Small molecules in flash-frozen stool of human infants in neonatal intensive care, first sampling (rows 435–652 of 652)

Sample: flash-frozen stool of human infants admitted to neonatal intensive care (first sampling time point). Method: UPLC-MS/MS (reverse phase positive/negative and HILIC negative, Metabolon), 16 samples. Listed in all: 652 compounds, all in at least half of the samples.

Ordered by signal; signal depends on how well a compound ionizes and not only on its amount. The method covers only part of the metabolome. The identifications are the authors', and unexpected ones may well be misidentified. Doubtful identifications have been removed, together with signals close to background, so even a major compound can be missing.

435. N-Acetylasparagine
436. Heme; seen in 10 of 16
437. N-Acetyl-3-methylhistidine
438. Butyric acid or Isobutyric acid; seen in 8 of 16
439. Citraconic acid or Glutaconic acid
440. Acetylglycine
441. 4-Hydroxyglutamic acid; seen in 12 of 16
442. Chenodeoxycholic acid; seen in 11 of 16
443. 3-Hydroxyhexadecanoic acid; seen in 14 of 16
444. Methylsuccinic acid
445. 3-Aminoisobutyric acid; seen in 11 of 16
446. N-Acetyltryptophan
447. Pregnenetriol sulfate
448. 3-Hydroxyisovaleric acid
449. 3-Methylglutarylcarnitine; seen in 12 of 16
450. CAR 18:1;OH; seen in 14 of 16
451. Allantoin; seen in 15 of 16
452. Tryptamine; seen in 12 of 16
453. S-Sulfocysteine
454. SM 37:1;O2; seen in 12 of 16
455. Glycohyocholic acid; seen in 10 of 16
456. Maleic acid; seen in 15 of 16
457. 3-Hydroxyisobutyric acid; seen in 15 of 16
458. LPE P-18:1; seen in 12 of 16
459. gamma-Tocotrienol; seen in 10 of 16
460. Glycochenodeoxycholic acid; seen in 10 of 16
461. 2-Methylcitric acid or Homocitric acid
462. Riboflavin; seen in 11 of 16
463. 18-Methylnonadecanoic acid; seen in 9 of 16
464. 2-Hydroxyisocaproic acid; seen in 10 of 16
465. Salicylic acid; seen in 13 of 16
466. Gly-Ile; seen in 14 of 16
467. Glycerol 3-phosphate; seen in 13 of 16
468. 3-Hydroxybutyric acid; seen in 15 of 16
469. 3-Hydroxypropionic acid; seen in 11 of 16
470. Pimeloylcarnitine or 3-Methyladipoylcarnitine; seen in 11 of 16
471. MG 16:1; seen in 12 of 16
472. Glycerophosphoserine; seen in 15 of 16
473. Thymine; seen in 14 of 16
474. N6-Carbamoylthreonyladenosine; seen in 15 of 16
475. CAR 10:0;OH; seen in 11 of 16
476. Phe-Ala; seen in 13 of 16
477. Lactobacillic acid
478. 1-Methylhistamine; seen in 11 of 16
479. CAR 20:1; seen in 14 of 16
480. PC P-16:0/20:4; seen in 14 of 16
481. CAR 6:0;DC; seen in 10 of 16
482. N-Acetylkynurenine; seen in 12 of 16
483. PC P-16:0/18:1; seen in 14 of 16
484. Erythritol
485. CAR 22:6; seen in 12 of 16
486. Leu-Gln; seen in 12 of 16
487. N-Acetylvaline; seen in 15 of 16
488. MG 17:0; seen in 14 of 16
489. PE P-16:0/18:1; seen in 12 of 16
490. 2-Hydroxynervonic acid; seen in 8 of 16
491. S-(2-Carboxyethyl)cysteine; seen in 11 of 16
492. C-Glycosyltryptophan
493. Glutaric acid
494. Campesterol; seen in 13 of 16
495. 2-Hydroxyadipic acid; seen in 14 of 16
496. 3-Methylglutaconic acid; seen in 14 of 16
497. Indole-3-carboxaldehyde
498. Homocitrulline; seen in 13 of 16
499. Cytosine; seen in 14 of 16
500. 2-Hydroxybehenic acid; seen in 9 of 16
501. Acisoga
502. Hydroxyasparagine; seen in 11 of 16
503. Deoxycytidine; seen in 13 of 16
504. SM 40:3;O2; seen in 8 of 16
505. N-Monomethylarginine; seen in 8 of 16
506. Ribose; seen in 11 of 16
507. Maltose; seen in 9 of 16
508. Phenol sulfate; seen in 15 of 16
509. Phe-Gly; seen in 10 of 16
510. MG 15:0; seen in 15 of 16
511. 3-Methyl-2-oxobutanoic acid; seen in 12 of 16
512. Lithocholic acid sulfate; seen in 14 of 16
513. CAR 20:4; seen in 11 of 16
514. Lactose; seen in 14 of 16
515. 3-Hydroxyadipic acid; seen in 14 of 16
516. gamma-Glu-Lys; seen in 11 of 16
517. Glycerophosphoglycerol
518. Tiglylcarnitine; seen in 11 of 16
519. Ribitol; seen in 14 of 16
520. Sedoheptulose; seen in 10 of 16
521. LPI 16:0; seen in 14 of 16
522. Guanosine
523. 12,13-DiHOME; seen in 9 of 16
524. LPE 18:2; seen in 9 of 16
525. 2-Hydroxy-3-methylpentanoic acid; seen in 9 of 16
526. Allothreonine; seen in 13 of 16
527. Tricarballylic acid; seen in 14 of 16
528. 17alpha-Hydroxypregnenolone 3-sulfate; seen in 12 of 16
529. N-Acetylleucine; seen in 14 of 16
530. 4-Hydroxyhippuric acid; seen in 15 of 16
531. Isocitric lactone; seen in 13 of 16
532. CAR 20:0; seen in 10 of 16
533. Sarcosine; seen in 8 of 16
534. CAR 20:2; seen in 8 of 16
535. gamma-Glu-Val; seen in 9 of 16
536. Lacto-N-fucopentaose III; seen in 14 of 16
537. Xylose; seen in 13 of 16
538. CAR 24:0; seen in 11 of 16
539. gamma-Glu-Phe; seen in 12 of 16
540. Ala-Leu; seen in 11 of 16
541. gamma-Glu-Tyr; seen in 10 of 16
542. Adipic acid; seen in 15 of 16
543. 2-Hydroxydecanoic acid
544. Pantetheine; seen in 12 of 16
545. 1,3-Dimethyluric acid; seen in 12 of 16
546. Stigmasterol; seen in 9 of 16
547. 6'-Sialyl-N-acetyllactosamine; seen in 13 of 16
548. FA 10:1; seen in 10 of 16
549. N-Acetylisoleucine
550. gamma-Glu-Thr; seen in 9 of 16
551. gamma-CEHC sulfate
552. MG 22:6; seen in 12 of 16
553. gamma-Glu-His; seen in 10 of 16
554. Dihydrothymine; seen in 12 of 16
555. gamma-Glu-Ile; seen in 11 of 16
556. Suberic acid
557. N6-Acetyllysine; seen in 14 of 16
558. N2-Acetyllysine; seen in 10 of 16
559. Dodecanedioic acid; seen in 10 of 16
560. Ribulose or Xylulose; seen in 15 of 16
561. Androstenediol (3alpha,17alpha) monosulfate; seen in 12 of 16
562. Diaminopimelic acid; seen in 8 of 16
563. Lactosialyltetraose b; seen in 11 of 16
564. Fucitol; seen in 15 of 16
565. N-Carbamoylputrescine; seen in 11 of 16
566. 4-Hydroxyphenylpyruvic acid; seen in 10 of 16
567. 3-Hydroxydecanoic acid; seen in 15 of 16
568. Palmitoleoyl ethanolamide; seen in 10 of 16
569. Dihydroorotic acid
570. Vanillactic acid; seen in 13 of 16
571. PC 18:2_20:4; seen in 8 of 16
572. 1,3,7-Trimethyluric acid; seen in 14 of 16
573. Cys-Gly; seen in 9 of 16
574. 1,3-Propanediol; seen in 12 of 16
575. Hyocholic acid; seen in 10 of 16
576. MG 20:3; seen in 14 of 16
577. 2-Hydroxylauric acid; seen in 12 of 16
578. Succinyladenosine; seen in 12 of 16
579. Glycerophosphoinositol; seen in 14 of 16
580. 3-Hydroxyoctanoic acid; seen in 13 of 16
581. Val-Gly; seen in 15 of 16
582. Deoxyinosine; seen in 14 of 16
583. gamma-Glu-Gln; seen in 9 of 16
584. Undecanedioic acid; seen in 10 of 16
585. N-Acetyl-beta-alanine; seen in 10 of 16
586. MG 20:4; seen in 11 of 16
587. Trp-Gly; seen in 8 of 16
588. 8-Methoxykynurenic acid; seen in 14 of 16
589. 2-Hydroxyoctanoic acid
590. Lacto-N-difucohexaose I; seen in 12 of 16
591. Ile-Gly; seen in 13 of 16
592. His-Ala; seen in 8 of 16
593. 7-Methylguanosine; seen in 11 of 16
594. N-Acetylglucosaminylasparagine; seen in 9 of 16
595. Pentonic acid; seen in 11 of 16
596. Dihydrouridine; seen in 9 of 16
597. Methionine sulfone; seen in 8 of 16
598. Thymidine; seen in 15 of 16
599. Cysteic acid; seen in 14 of 16
600. 3-(3-Amino-3-carboxypropyl)uridine; seen in 15 of 16
601. 2-Acetamidobutanoic acid; seen in 12 of 16
602. LPG 16:0; seen in 13 of 16
603. Deoxyguanosine; seen in 12 of 16
604. Indole-3-acetic acid; seen in 13 of 16
605. 3-Methylglutaric acid or 2-Methylglutaric acid; seen in 11 of 16
606. Cysteinesulfinic acid; seen in 9 of 16
607. CAR 22:0; seen in 9 of 16
608. Sebacic acid; seen in 10 of 16
609. Linoleoylglycine; seen in 8 of 16
610. Deoxyadenosine; seen in 9 of 16
611. 2-Hydroxydecanedioic acid; seen in 12 of 16
612. Protoporphyrin IX; seen in 8 of 16
613. Hexanoylglutamine; seen in 12 of 16
614. Pimelic acid; seen in 13 of 16
615. MG 20:2; seen in 10 of 16
616. Propionylglycine; seen in 8 of 16
617. LPI 18:1; seen in 9 of 16
618. 4-Hydroxycinnamic acid; seen in 10 of 16
619. Methylguanidine; seen in 8 of 16
620. Fructose; seen in 9 of 16
621. Biopterin
622. Androstenediol (3beta,17beta) monosulfate; seen in 12 of 16
623. Cyclo(Gly-Pro); seen in 10 of 16
624. 3-Hydroxysebacic acid; seen in 11 of 16
625. gamma-CEHC glucuronide; seen in 11 of 16
626. Salicyluric acid; seen in 9 of 16
627. N-Palmitoylglycine; seen in 12 of 16
628. Tyrosol; seen in 8 of 16
629. 3-Oxocholic acid; seen in 9 of 16
630. 4-Methoxyphenol sulfate; seen in 12 of 16
631. Lactosialyltetraose a; seen in 10 of 16
632. p-Cresol sulfate; seen in 12 of 16
633. 1-Carboxyethylvaline; seen in 9 of 16
634. Indole; seen in 11 of 16
635. Cortisone; seen in 15 of 16
636. Tyr-Gly; seen in 12 of 16
637. 1-Carboxyethylphenylalanine; seen in 9 of 16
638. N-Carbamoylalanine; seen in 9 of 16
639. Indole-3-carboxylic acid; seen in 10 of 16
640. 8-Hydroxyoctanoic acid; seen in 8 of 16
641. Vanilloylglycine; seen in 10 of 16
642. Homo-cis-aconitic acid; seen in 8 of 16
643. 3-Indoleglyoxylic acid; seen in 11 of 16
644. Tetradecanedioic acid; seen in 8 of 16
645. 2'-O-Methyluridine; seen in 10 of 16
646. 1-Carboxyethylleucine; seen in 8 of 16
647. 1-Carboxyethylisoleucine; seen in 8 of 16
648. Dopamine 3-O-sulfate; seen in 10 of 16
649. Deoxyuridine; seen in 10 of 16
650. 3beta-Hydroxy-5-cholenoic acid; seen in 8 of 16
651. N-Acetyl-S-(3-hydroxypropyl)cysteine; seen in 8 of 16
652. 5-Methyluridine; seen in 8 of 16